**Metabolites detected by MALDI-TOF in Saccharomyces cerevisiae cells at single-cell and population level during 2-deoxy-D-glucose exposure**

Budding yeast of the YSBN.6 strain were grown on glucose minimal medium, and some cultures were then challenged with 2-deoxy-D-glucose. 2-DG is a glucose analogue that hexokinase phosphorylates but glycolysis cannot process further, so it traps phosphate and blocks glycolysis. Cells were quenched in cold methanol and spotted onto a microarray chip, in wells holding one or a few cells, for MALDI mass spectrometry in negative-ion mode. Bulk samples of the same cells were measured alongside. The list covers what was detected across untreated cells and cells sampled minutes after 2-DG addition.

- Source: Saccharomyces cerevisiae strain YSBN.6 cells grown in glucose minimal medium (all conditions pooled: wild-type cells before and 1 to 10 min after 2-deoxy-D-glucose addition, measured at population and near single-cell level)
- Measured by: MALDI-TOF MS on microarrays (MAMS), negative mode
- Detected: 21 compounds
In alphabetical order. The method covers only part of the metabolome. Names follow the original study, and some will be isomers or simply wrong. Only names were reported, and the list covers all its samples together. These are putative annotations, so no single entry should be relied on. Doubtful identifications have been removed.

- 2-Deoxyglucose 6-phosphate
- ADP
- AMP
- Aspartic acid
- ATP
- Citric acid
- Dihydroxyacetone phosphate or Glyceraldehyde 3-phosphate
- Fructose bisphosphate
- GDP
- Glucose phosphate or Fructose phosphate
- Glutamic acid
- Glycerol 3-phosphate
- GTP
- Oxaloacetic acid
- Phosphate
- Phosphoenolpyruvic acid
- Sedoheptulose phosphate
- UDP
- UDP-glucose
- UDP-N-acetylglucosamine
- UTP

The names fall mainly into glycolytic intermediates (hexose phosphates, fructose bisphosphate, triose phosphates, phosphoenolpyruvate), adenine, guanine and uridine nucleotides with UDP-sugars, and a few TCA-linked acids and amino acids. 2-Deoxyglucose 6-phosphate comes from the added inhibitor and is expected only in treated cells. Because identification relied on accurate mass without chromatography, isomers such as glucose and fructose phosphate, or dihydroxyacetone phosphate and glyceraldehyde 3-phosphate, could not be told apart.